Title: CE 22:0

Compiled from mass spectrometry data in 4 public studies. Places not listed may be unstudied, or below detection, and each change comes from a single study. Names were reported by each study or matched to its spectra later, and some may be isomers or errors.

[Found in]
blood plasma (Homo sapiens) [2 studies]
blood serum (Homo sapiens) [1 study]
EO771 cells (Mus musculus) [1 study]

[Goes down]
mouse EO771 breast cancer cells; palmitoleic acid (5 µM, 2 days) vs DMSO: 1.9× (n=3)